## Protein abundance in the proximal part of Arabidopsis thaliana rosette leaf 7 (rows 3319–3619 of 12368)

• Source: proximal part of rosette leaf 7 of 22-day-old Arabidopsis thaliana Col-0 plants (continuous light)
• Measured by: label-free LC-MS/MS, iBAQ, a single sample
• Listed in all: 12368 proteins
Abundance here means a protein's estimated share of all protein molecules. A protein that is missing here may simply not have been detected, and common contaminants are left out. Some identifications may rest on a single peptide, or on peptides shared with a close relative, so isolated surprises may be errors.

3319. RTNLB5, Reticulon-like protein B5 [O82352]; 24 ppm
3320. At5g64030, Probable methyltransferase PMT26 [Q8L7V3]; 24 ppm
3321. IQD31, Protein IQ-DOMAIN 31 [Q8L4D8]; 24 ppm
3322. At5g22390, FAF domain-containing protein [AT5G22390]; 24 ppm
3323. At1g19110, Inter-alpha-trypsin inhibitor heavy chain-like protein [AT1G19110]; 24 ppm
3324. AT4G30996; 24 ppm
3325. FLA15, Fasciclin-like arabinogalactan protein 15 [Q9FT45]; 24 ppm
3326. PDX12, Pyridoxal 5'-phosphate synthase-like subunit PDX1.2 [Q9ZNR6]; 24 ppm
3327. At1g08370, mRNA-decapping enzyme-like protein [Q9SJF3]; 24 ppm
3328. AGD8, Probable ADP-ribosylation factor GTPase-activating protein AGD8 [Q8H100]; 24 ppm
3329. At3g10130, Heme-binding-like protein At3g10130, chloroplastic [Q9SR77]; 24 ppm
3330. At1g26761, Arabinanase/levansucrase/invertase [AT1G26761]; 24 ppm
3331. NDB1, External alternative NAD(P)H-ubiquinone oxidoreductase B1, mitochondrial [Q1JPL4]; 23 ppm
3332. PP2A10, Protein PHLOEM PROTEIN 2-LIKE A10 [Q9SY57]; 23 ppm
3333. At5g17165, Late embryogenesis abundant protein At5g17165 [F4KFM8]; 23 ppm
3334. PAL3, Phenylalanine ammonia-lyase 3 [P45725]; 23 ppm
3335. At3g18580, (thale cress) hypothetical protein [AT3G18580]; 23 ppm
3336. PEX11B, Peroxisomal membrane protein 11B [Q9STY0]; 23 ppm
3337. At2g20940, DUF1279 domain-containing protein [AT2G20940]; 23 ppm
3338. NRPB9B, DNA-directed RNA polymerases II, IV and V subunit 9B [Q8L5V0]; 23 ppm
3339. FTSHI5, Probable inactive ATP-dependent zinc metalloprotease FTSHI 5, chloroplastic [F4J3N2]; 23 ppm
3340. RD29A, Low-temperature-induced 78 kDa protein [Q06738]; 23 ppm
3341. RTNLB4, Reticulon-like protein B4 [Q9FFS0]; 23 ppm
3342. PLC1, Phosphoinositide phospholipase C 1 [Q39032]; 23 ppm
3343. PIRL4, Plant intracellular Ras-group-related LRR protein 4 [Q9SVW8]; 23 ppm
3344. POT3, Potassium transporter 3 [Q9FE38]; 23 ppm
3345. ABCB29, ABC transporter B family member 29, chloroplastic [Q9LZB8]; 23 ppm
3346. CAR10, Protein C2-DOMAIN ABA-RELATED 10 [Q9ZVF1]; 23 ppm
3347. ALIS3, ALA-interacting subunit 3 [Q9SLK2]; 23 ppm
3348. At2g32500, At2g32500 [AT2G32500]; 23 ppm
3349. At5g37475, Eukaryotic translation initiation factor 3 subunit J [AT5G37475]; 23 ppm
3350. AT5G40490; 23 ppm
3351. At3g30841, Metalloenzyme domain-containing protein [AT3G30841]; 23 ppm
3352. BON2, Protein BONZAI 2 [Q5S1W2]; 23 ppm
3353. NSP4, Thiohydroximate-O-sulfate sulfur/sulfate-lyase (nitrile-forming) NSP4 [O04316]; 23 ppm
3354. At3g09860, Uncharacterized protein [AT3G09860]; 23 ppm
3355. EXO84B, Exocyst complex component EXO84B [Q9LTB0]; 23 ppm
3356. At3g52470, (thale cress) hypothetical protein [AT3G52470]; 23 ppm
3357. BSK2, Serine/threonine-protein kinase BSK2 [Q9LS26]; 23 ppm
3358. SBT2.6, Subtilisin-like protease SBT2.6 [Q9SZV5]; 23 ppm
3359. DEK4, DEK domain-containing chromatin-associated protein 4 [F4K4Y5]; 23 ppm
3360. FHY1, Flavin mononucleotide hydrolase 1, chloroplatic [Q84VZ1]; 23 ppm
3361. At3g19000, 2-oxoglutarate (2OG) and Fe(II)-dependent oxygenase superfamily protein [AT3G19000]; 23 ppm
3362. NRT3.1, High-affinity nitrate transporter 3.1 [Q9FGS5]; 23 ppm
3363. At1g07040, 2-oxoadipate dioxygenase/decarboxylase, chloroplastic [Q9LMJ7]; 23 ppm
3364. UGT79B3, UDP-glycosyltransferase 79B3 [Q9T081]; 23 ppm
3365. FCLY, Farnesylcysteine lyase [P57681]; 23 ppm
3366. NHD1, Sodium/proton antiporter 1 [Q9LT68]; 23 ppm
3367. ERD3, Probable methyltransferase PMT21 [Q94II3]; 23 ppm
3368. At3g15290, (thale cress) hypothetical protein [AT3G15290]; 23 ppm
3369. At2g28430, At2g28430/T1B3.5 [AT2G28430]; 23 ppm
3370. BGLU16, Beta-glucosidase 16 [Q9M1D0]; 23 ppm
3371. HMGB2, High mobility group B protein 2 [O49596]; 23 ppm
3372. At1g55090, Glutamine-dependent NAD(+) synthetase [Q9C723]; 23 ppm
3373. HIPP09, Heavy metal-associated isoprenylated plant protein 9 [Q9FLU5]; 23 ppm
3374. At4g10100, Molybdopterin synthase sulfur carrier subunit [Q9S7A3]; 23 ppm
3375. At1g30470, SIT4 phosphatase-associated family protein [AT1G30470]; 23 ppm
3376. At5g62760, (thale cress) hypothetical protein [AT5G62760]; 23 ppm
3377. SCPL11, Serine carboxypeptidase-like 11 [Q2V465]; 23 ppm
3378. At5g58030, Trafficking protein particle complex subunit [AT5G58030]; 23 ppm
3379. ENO1, Enolase 1, chloroplastic [Q9C9C4]; 23 ppm
3380. THIM, Hydroxyethylthiazole kinase [Q9LIQ4]; 23 ppm
3381. At5g23535, (thale cress) hypothetical protein [AT5G23535]; 23 ppm
3382. FPGS1, Folylpolyglutamate synthase [F4K2A1]; 23 ppm
3383. At5g03460, (thale cress) hypothetical protein [AT5G03460]; 23 ppm
3384. COX1, Cytochrome c oxidase subunit 1 [P60620]; 23 ppm
3385. At5g49110, Fanconi anemia group I-like protein [AT5G49110]; 23 ppm
3386. SEC6, Exocyst complex component SEC6 [Q94AI6]; 22 ppm
3387. LACS1, Long chain acyl-CoA synthetase 1 [O22898]; 22 ppm
3388. NRPB5A, DNA-directed RNA polymerases II and IV subunit 5A [O81098]; 22 ppm
3389. At4g34730, Probable ribosome-binding factor A, chloroplastic [O65693]; 22 ppm
3390. KING1, SNF1-related protein kinase regulatory subunit gamma-1 [Q8LBB2]; 22 ppm
3391. At5g04440, (thale cress) hypothetical protein [AT5G04440]; 22 ppm
3392. FLA16, Fasciclin-like arabinogalactan protein 16 [Q8RWC5]; 22 ppm
3393. QQT2, GPN-loop GTPase QQT2 [Q8W586]; 22 ppm
3394. BCE2, Lipoamide acyltransferase component of branched-chain alpha-keto acid dehydrogenase complex, mitochondrial [Q9M7Z1]; 22 ppm
3395. CAR7, Protein C2-DOMAIN ABA-RELATED 7 [Q9SSL1]; 22 ppm
3396. ARC6, Protein ACCUMULATION AND REPLICATION OF CHLOROPLASTS 6, chloroplastic [Q9FIG9]; 22 ppm
3397. At5g13140, Pollen Ole e 1 allergen and extensin family protein [AT5G13140]; 22 ppm
3398. AT1G36390; 22 ppm
3399. TIF3D1, Eukaryotic translation initiation factor 3 subunit D [P56820]; 22 ppm
3400. At1g32410, Vacuolar protein sorting-associated protein 55 homolog [Q9AST6]; 22 ppm
3401. SAT3, Serine acetyltransferase 3, mitochondrial [Q39218]; 22 ppm
3402. SIA2, Sialyltransferase-like protein 2 [Q8RY00]; 22 ppm
3403. At4g01650, Polyketide cyclase / dehydrase and lipid transport protein [AT4G01650]; 22 ppm
3404. HSP90-1, Heat shock protein 90-1 [P27323]; 22 ppm
3405. At1g67680, Signal recognition particle subunit SRP72 [AT1G67680]; 22 ppm
3406. At3g23325, Uncharacterized protein At3g23325 [Q9LW64]; 22 ppm
3407. AIG2C, Protein AIG2 C [Q9MBH1]; 22 ppm
3408. At2g45060, Alanine-tRNA ligase [AT2G45060]; 22 ppm
3409. SECE1, Preprotein translocase subunit SECE1 [O23342]; 22 ppm
3410. At5g67290, Uncharacterized protein At5g67290 [AT5G67290]; 22 ppm
3411. EMB1187, Probable ethanolamine kinase [O81024]; 22 ppm
3412. D14, Strigolactone esterase D14 [Q9SQR3]; 22 ppm
3413. HAG2, Histone acetyltransferase type B catalytic subunit [Q9FJT8]; 22 ppm
3414. RAF24, RAF-like serine/threonine-protein kinase 24 [O64768]; 22 ppm
3415. EP3, Endochitinase EP3 [Q9M2U5]; 22 ppm
3416. PUX8, Plant UBX domain-containing protein 8 [F4JPR7]; 22 ppm
3417. At4g31140, Glucan endo-1,3-beta-glucosidase 5 [Q9M088]; 22 ppm
3418. SPS2, Probable sucrose-phosphate synthase 2 [Q9FY54]; 22 ppm
3419. SEC10a, Exocyst complex component SEC10a [X5JA13]; 22 ppm
3420. CuAOzeta, Amine oxidase [copper-containing] zeta, peroxisomal [Q8L866]; 22 ppm
3421. At5g52890, AT hook motif-containing protein [AT5G52890]; 22 ppm
3422. At2g33410, RRM domain-containing protein [AT2G33410]; 22 ppm
3423. At4g32940, Vacuolar-processing enzyme gamma-isozyme [Q39119]; 22 ppm
3424. At2g13440, Glucose-inhibited division family A protein [AT2G13440]; 22 ppm
3425. TOL9, TOM1-like protein 9 [Q8L860]; 22 ppm
3426. GSTU16, Glutathione S-transferase U16 [Q9XIF8]; 22 ppm
3427. SOT12, Cytosolic sulfotransferase 12 [P52839]; 22 ppm
3428. KIN10, SNF1-related protein kinase catalytic subunit alpha KIN10 [Q38997]; 22 ppm
3429. At5g53620, DUF7725 domain-containing protein [AT5G53620]; 22 ppm
3430. UGGT, UDP-glucose:glycoprotein glucosyltransferase [Q0WL80]; 22 ppm
3431. KDSA2, 2-dehydro-3-deoxyphosphooctonate aldolase 2 [Q6NQL4]; 22 ppm
3432. At1g59710, Actin cross-linking protein (DUF569) [AT1G59710]; 22 ppm
3433. PVA42, Vesicle-associated protein 4-2 [Q8VYN2]; 22 ppm
3434. At4g12340, AT4g12340/T4C9_180 [AT4G12340]; 22 ppm
3435. At1g06760, Histone H1.1 [P26568]; 22 ppm
3436. At5g16810, Protein kinase domain-containing protein [AT5G16810]; 22 ppm
3437. RLK902, Probable inactive receptor kinase RLK902 [Q9LVI6]; 22 ppm
3438. At4g10050, Protein phosphatase methylesterase 1 [AT4G10050]; 22 ppm
3439. PRMT10, Protein arginine N-methyltransferase PRMT10 [Q9MAT5]; 22 ppm
3440. TAAC, Thylakoid ADP,ATP carrier protein, chloroplastic [Q9M024]; 22 ppm
3441. MRPL11 [AT4G35490]; 22 ppm
3442. RIBA2, Monofunctional riboflavin biosynthesis protein RIBA 2, chloroplastic [Q6NLQ7]; 22 ppm
3443. ABCC1, ABC transporter C family member 1 [Q9C8G9]; 22 ppm
3444. ATARLB1 [AT5G52210]; 22 ppm
3445. CRSP, CO(2)-response secreted protease [Q9LNU1]; 22 ppm
3446. At3g45190, SIT4 phosphatase-associated family protein [AT3G45190]; 22 ppm
3447. AKR4C8, Aldo-keto reductase family 4 member C8 [O80944]; 22 ppm
3448. CDKF-1, Cyclin-dependent kinase F-1 [O80345]; 22 ppm
3449. At1g75220, Sugar transporter ERD6-like 6 [Q9FRL3]; 22 ppm
3450. NLP2, Deaminated glutathione amidase, chloroplastic/cytosolic [Q94JV5]; 22 ppm
3451. CYTB5-B, Cytochrome b5 isoform B [O48845]; 22 ppm
3452. At1g63610, Uncharacterized protein [AT1G63610]; 22 ppm
3453. At1g51560, CREG-like beta-barrel domain-containing protein [AT1G51560]; 22 ppm
3454. P4H7, Probable prolyl 4-hydroxylase 7 [Q8L970]; 22 ppm
3455. PRMT11, Protein arginine N-methyltransferase 1.1 [Q9SU94]; 22 ppm
3456. YSL6, Probable metal-nicotianamine transporter YSL6 [Q6R3K6]; 22 ppm
3457. At4g14930, (thale cress) hypothetical protein [AT4G14930]; 22 ppm
3458. JAL23, Jacalin-related lectin 23 [O80948]; 22 ppm
3459. RH35, DEAD-box ATP-dependent RNA helicase 35 [Q9LU46]; 22 ppm
3460. At5g52950, LIM domain protein [AT5G52950]; 22 ppm
3461. GGP3, Gamma-glutamyl peptidase 3 [Q9M0A5]; 22 ppm
3462. RABA2A, Ras-related protein RABA2a [O04486]; 22 ppm
3463. PDS5A, Sister chromatid cohesion protein PDS5 homolog A [B6EUB3]; 22 ppm
3464. ND1, NADH-ubiquinone oxidoreductase chain 1 [P92558]; 22 ppm
3465. HRD3A, ERAD-associated E3 ubiquitin-protein ligase component HRD3A [Q9LM25]; 22 ppm
3466. ILL2, IAA-amino acid hydrolase ILR1-like 2 [P54970]; 22 ppm
3467. At1g29530, At1g29530 [AT1G29530]; 22 ppm
3468. EIF2A, Eukaryotic translation initiation factor 2 subunit alpha [Q9FE78]; 21 ppm
3469. MURE, UDP-N-acetylmuramoyl-L-alanyl-D-glutamate--2,6-diaminopimelate ligase MurE homolog, chloroplastic [F4I3P9]; 21 ppm
3470. At3g01980, NAD(P)-binding Rossmann-fold superfamily protein [AT3G01980]; 21 ppm
3471. MAP70.1, Microtubule-associated protein 70-1 [Q9C9X0]; 21 ppm
3472. THA2, Probable low-specificity L-threonine aldolase 2 [Q9FPH3]; 21 ppm
3473. At2g26340, Expressed protein [AT2G26340]; 21 ppm
3474. At3g05600, soluble epoxide hydrolase [AT3G05600]; 21 ppm
3475. At5g23250, Succinate--CoA ligase [ADP-forming] subunit alpha-2, mitochondrial [Q8LAD2]; 21 ppm
3476. IPUT1, Inositol phosphorylceramide glucuronosyltransferase 1 [Q8GWB7]; 21 ppm
3477. ACA10, Calcium-transporting ATPase 10, plasma membrane-type [Q9SZR1]; 21 ppm
3478. LCAT1, Lecithin-cholesterol acyltransferase-like 1 [Q9FZI8]; 21 ppm
3479. TIM17-2, Mitochondrial import inner membrane translocase subunit TIM17-2 [Q9SP35]; 21 ppm
3480. At5g05200, Uncharacterized aarF domain-containing protein kinase At5g05200, chloroplastic [Q9ASX5]; 21 ppm
3481. SRF6, Protein STRUBBELIG-RECEPTOR FAMILY 6 [Q9C8M9]; 21 ppm
3482. GAUT1, Polygalacturonate 4-alpha-galacturonosyltransferase [Q9LE59]; 21 ppm
3483. LAX3, Auxin transporter-like protein 3 [Q9CA25]; 21 ppm
3484. At4g12300, Cytochrome P450 [AT4G12300]; 21 ppm
3485. At5g07340, Calnexin homolog 2 [Q38798]; 21 ppm
3486. At3g15900, (thale cress) hypothetical protein [AT3G15900]; 21 ppm
3487. ARP2, Large ribosomal subunit protein uL3y [P22738]; 21 ppm
3488. XCP2, Cysteine protease XCP2 [Q9LM66]; 21 ppm
3489. LCKB2, Sphingoid long-chain bases kinase 2, mitochondrial [O82359]; 21 ppm
3490. TOPP2, Serine/threonine-protein phosphatase PP1 isozyme 2 [P48482]; 21 ppm
3491. ATJ13, Chaperone protein dnaJ 13 [Q39079]; 21 ppm
3492. At1g66080, Uncharacterized protein [AT1G66080]; 21 ppm
3493. SPP3B, Probable sucrose-phosphatase 3b [Q93XN8]; 21 ppm
3494. At1g65020, At1g65020 [AT1G65020]; 21 ppm
3495. 4CLL9, 4-coumarate--CoA ligase-like 9 [Q84P23]; 21 ppm
3496. TOPP1, Serine/threonine-protein phosphatase PP1 isozyme 1 [P30366]; 21 ppm
3497. CYP71B5, Cytochrome P450 71B5 [O65784]; 21 ppm
3498. PAP11, Probable plastid-lipid-associated protein 11, chloroplastic [O81304]; 21 ppm
3499. At5g49215, Pectin lyase-like superfamily protein [AT5G49215]; 21 ppm
3500. GMII, Alpha-mannosidase 2 [Q9LFR0]; 21 ppm
3501. URH1, Uridine nucleosidase 1 [Q9SJM7]; 21 ppm
3502. At1g79990, Coatomer subunit beta'-1 [Q9CAA0]; 21 ppm
3503. ENODL13, Early nodulin-like protein 13 [Q8LC95]; 21 ppm
3504. At4g24730, Manganese-dependent ADP-ribose/CDP-alcohol diphosphatase [Q9SB68]; 21 ppm
3505. ABCB26, ABC transporter B family member 26, chloroplastic [Q8RY46]; 21 ppm
3506. AAE17, Probable acyl-activating enzyme 17, peroxisomal [F4KBF3]; 21 ppm
3507. CYP72A11, Cytochrome P450 72A11 [Q9LUC9]; 21 ppm
3508. HSP70-15, Heat shock 70 kDa protein 15 [F4HQD4]; 21 ppm
3509. EULS3, Ricin B-like lectin EULS3 [Q945P1]; 21 ppm
3510. At5g59540, 1-aminocyclopropane-1-carboxylate oxidase homolog 12 [Q9LTH7]; 21 ppm
3511. At1g43690, Uncharacterized protein At1g43690 [AT1G43690]; 21 ppm
3512. At1g21770, Acyl-CoA N-acyltransferases (NAT) superfamily protein [AT1G21770]; 21 ppm
3513. At1g06900, Nardilysin-like [F4HNU6]; 21 ppm
3514. At5g50100, Uncharacterized protein At5g50100, chloroplastic [Q8W485]; 21 ppm
3515. AT4G02120; 21 ppm
3516. At4g18930, Cyclic phosphodiesterase [O04147]; 21 ppm
3517. WAV2, Alpha/beta hydrolase domain-containing protein WAV2 [Q8RXP6]; 21 ppm
3518. UGD4, UDP-glucose 6-dehydrogenase 4 [Q9FM01]; 21 ppm
3519. CRR41, Protein CHLORORESPIRATORY REDUCTION 41, chloroplastic [Q9C685]; 21 ppm
3520. EFTS, Elongation factor Ts, mitochondrial [Q5XF75]; 21 ppm
3521. At2g42320, Uncharacterized protein At2g42320 [AT2G42320]; 21 ppm
3522. PLIM2A, LIM domain-containing protein PLIM2a [O80839]; 21 ppm
3523. MFDX2, Adrenodoxin-like protein 2, mitochondrial [Q8S904]; 21 ppm
3524. At4g12790, GPN-loop GTPase 3 [AT4G12790]; 21 ppm
3525. APK2, Adenylyl-sulfate kinase 2, chloroplastic [O49196]; 21 ppm
3526. PAB5, Polyadenylate-binding protein 5 [Q05196]; 21 ppm
3527. SS4, Probable starch synthase 4, chloroplastic/amyloplastic [Q0WVX5]; 21 ppm
3528. DRP3A, Dynamin-related protein 3A [Q8S944]; 21 ppm
3529. DGAT2, Diacylglycerol O-acyltransferase 2 [Q9ASU1]; 21 ppm
3530. At2g03820, 60S ribosomal export protein NMD3 [AT2G03820]; 21 ppm
3531. At2g23120, Expressed protein [AT2G23120]; 21 ppm
3532. At3g54760, Dentin sialophosphoprotein-like protein [AT3G54760]; 21 ppm
3533. WDL5, Protein WVD2-like 5 [Q94C48]; 21 ppm
3534. FTSHI4, Probable inactive ATP-dependent zinc metalloprotease FTSHI 4, chloroplastic [F4KF14]; 21 ppm
3535. PVA13, Vesicle-associated protein 1-3 [Q84WW5]; 21 ppm
3536. At1g03030, (thale cress) hypothetical protein [AT1G03030]; 21 ppm
3537. At4g20840, Berberine bridge enzyme-like 21 [Q9SVG3]; 21 ppm
3538. KOC1, Protein KINASE OF THE OUTER CHLOROPLAST MEMBRANE 1 [Q8RWX4]; 21 ppm
3539. At1g27530, Ubiquitin-fold modifier-conjugating enzyme 1 [Q9SXC8]; 21 ppm
3540. At5g65250, Transmembrane protein [AT5G65250]; 21 ppm
3541. AP5M, AP-5 complex subunit mu [Q8W0Z6]; 21 ppm
3542. AT5G17900; 21 ppm
3543. At5g38360, Uncharacterized protein At5g38360 [AT5G38360]; 21 ppm
3544. At4g17260, L-lactate dehydrogenase [AT4G17260]; 21 ppm
3545. RPS10, Small ribosomal subunit protein uS10m [P42797]; 21 ppm
3546. At4g32930, Uncharacterized protein [AT4G32930]; 21 ppm
3547. PEX4, Protein PEROXIN-4 [Q8LGF7]; 20 ppm
3548. TET6, Tetraspanin-6 [Q9C7C1]; 20 ppm
3549. At2g01870, At2g01870 [AT2G01870]; 20 ppm
3550. NRPB2, DNA-directed RNA polymerase II subunit 2 [P38420]; 20 ppm
3551. ERF1-1, Eukaryotic peptide chain release factor subunit 1-1 [Q39097]; 20 ppm
3552. At1g07360, Zinc finger CCCH domain-containing protein 4 [Q9LNV5]; 20 ppm
3553. CBSCBSPB3, CBS domain-containing protein CBSCBSPB3 [Q9LF97]; 20 ppm
3554. AGO4, Protein argonaute 4 [Q9ZVD5]; 20 ppm
3555. LYSA1, Diaminopimelate decarboxylase 1, chloroplastic [Q949X7]; 20 ppm
3556. CKA2, Casein kinase II subunit alpha-2 [Q08466]; 20 ppm
3557. SHL, Chromatin remodeling protein SHL [Q9FEN9]; 20 ppm
3558. DRMH1, Dormancy-associated protein homolog 1 [P93017]; 20 ppm
3559. At2g19680, Copia-like retroelement pol polyprotein [AT2G19680]; 20 ppm
3560. COG5, Conserved oligomeric Golgi complex subunit 5 [Q9C9V9]; 20 ppm
3561. AT4G30720; 20 ppm
3562. AMPD, AMP deaminase [O80452]; 20 ppm
3563. TAF15B, Transcription initiation factor TFIID subunit 15b [Q94KD0]; 20 ppm
3564. At2g33600, CRL2 [AT2G33600]; 20 ppm
3565. At2g40730, CTEXP [AT2G40730]; 20 ppm
3566. At1g29380, Carbohydrate-binding X8 domain superfamily protein [AT1G29380]; 20 ppm
3567. LCB1, Long chain base biosynthesis protein 1 [Q94IB8]; 20 ppm
3568. EIF4B2, Eukaryotic translation initiation factor 4B2 [Q9SAD7]; 20 ppm
3569. RPL13AD, Large ribosomal subunit protein uL13w [Q9FKC0]; 20 ppm
3570. CKS1, Cyclin-dependent kinases regulatory subunit 1 [O23249]; 20 ppm
3571. EHD1, EH domain-containing protein 1 [Q94CF0]; 20 ppm
3572. At1g28680, (thale cress) hypothetical protein [AT1G28680]; 20 ppm
3573. IMPDH, Inosine-5'-monophosphate dehydrogenase 1 [P47996]; 20 ppm
3574. At1g61730, Probable transcription factor At1g61730 [Q9SYA9]; 20 ppm
3575. MRF1, MA3 DOMAIN-CONTAINING TRANSLATION REGULATORY FACTOR 1 [Q94BR1]; 20 ppm
3576. NAS4, Probable nicotianamine synthase 4 [Q9C7X5]; 20 ppm
3577. At5g19100, Eukaryotic aspartyl protease family protein [AT5G19100]; 20 ppm
3578. At3g01660, At3g01660 [AT3G01660]; 20 ppm
3579. PDLP2, Plasmodesmata-located protein 2 [Q6NM73]; 20 ppm
3580. SEC15B, Exocyst complex component SEC15B [F4JHH5]; 20 ppm
3581. MSRA3, Peptide methionine sulfoxide reductase A3 [Q9LY14]; 20 ppm
3582. BIG3, Brefeldin A-inhibited guanine nucleotide-exchange protein 3 [Q9LPC5]; 20 ppm
3583. GEBPL, GLABROUS1 enhancer-binding protein-like [Q9SB42]; 20 ppm
3584. At1g15370, Coatomer subunit zeta [AT1G15370]; 20 ppm
3585. IBR3, Probable acyl-CoA dehydrogenase IBR3 [Q8RWZ3]; 20 ppm
3586. At5g45670, GDSL esterase/lipase At5g45670 [Q9FK75]; 20 ppm
3587. ILL1, IAA-amino acid hydrolase ILR1-like 1 [P54969]; 20 ppm
3588. FTSHI1, Probable inactive ATP-dependent zinc metalloprotease FTSHI 1, chloroplastic [O22993]; 20 ppm
3589. ABC1K3, Protein ACTIVITY OF BC1 COMPLEX KINASE 3, chloroplastic [Q9MA15]; 20 ppm
3590. At3g19340, Aminopeptidase (DUF3754) [AT3G19340]; 20 ppm
3591. At1g68730, DNL-type domain-containing protein [AT1G68730]; 20 ppm
3592. NPF8.1, Protein NRT1/ PTR FAMILY 8.1 [Q9M390]; 20 ppm
3593. MitHPPK/DHPS, Folate synthesis bifunctional protein, mitochondrial [Q9SZV3]; 20 ppm
3594. At2g38710, Uncharacterized protein At2g38710 [Q9ZVJ2]; 20 ppm
3595. At1g14640, SWAP (Suppressor-of-White-APricot)/surp domain-containing protein [AT1G14640]; 20 ppm
3596. PEX11C, Peroxisomal membrane protein 11C [Q9LQ73]; 20 ppm
3597. CGR3, Probable pectin methylesterase CGR3 [Q0WPN7]; 20 ppm
3598. At5g14540, AT5G14540 protein [AT5G14540]; 20 ppm
3599. SCAMP3, Secretory carrier-associated membrane protein 3 [Q9M5P2]; 20 ppm
3600. APY5, Probable apyrase 5 [Q6NQA8]; 20 ppm
3601. At4g03130, BRCT domain-containing DNA repair protein [AT4G03130]; 20 ppm
3602. SCL30A, Serine/arginine-rich SC35-like splicing factor SCL30A [Q9LHP2]; 20 ppm
3603. RABG3B, Ras-related protein RABG3b [O04157]; 20 ppm
3604. At2g15320, Leucine-rich repeat (LRR) family protein [AT2G15320]; 20 ppm
3605. KNAT4, Homeobox protein knotted-1-like 4 [P48001]; 20 ppm
3606. At3g57990, Uncharacterized protein [AT3G57990]; 20 ppm
3607. AT5G62720; 20 ppm
3608. RH21, DEAD-box ATP-dependent RNA helicase 21 [P93008]; 20 ppm
3609. AT4G39040; 20 ppm
3610. At5g04420, Acyl-CoA-binding domain-containing protein [AT5G04420]; 20 ppm
3611. At4g24330, At4g24330 [AT4G24330]; 20 ppm
3612. At5g19850, AB hydrolase-1 domain-containing protein [AT5G19850]; 20 ppm
3613. CIA1, Protein CIA1 [O80990]; 20 ppm
3614. WRKY75, Probable WRKY transcription factor 75 [Q9FYA2]; 20 ppm
3615. EXPA3, Expansin-A3 [O80932]; 20 ppm
3616. At5g56590, Glucan endo-1,3-beta-glucosidase 13 [Q9FJU9]; 20 ppm
3617. At1g17620, (thale cress) hypothetical protein [AT1G17620]; 20 ppm
3618. At4g36180, Probable LRR receptor-like serine/threonine-protein kinase At4g36180 [C0LGS2]; 20 ppm
3619. At1g05150, Uncharacterized TPR repeat-containing protein At1g05150 [O23052]; 20 ppm